# PC P-18:0_22:4

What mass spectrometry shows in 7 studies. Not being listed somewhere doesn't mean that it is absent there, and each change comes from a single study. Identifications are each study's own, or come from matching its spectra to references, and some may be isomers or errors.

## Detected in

* blood plasma (Homo sapiens)	2 studies
* blood serum (Homo sapiens)	1 study
* follicular fluid (Homo sapiens)	1 study
* BV-2 cells (Mus musculus)	1 study
* blood serum (Rattus norvegicus)	1 study
* blood plasma (Rattus norvegicus)	1 study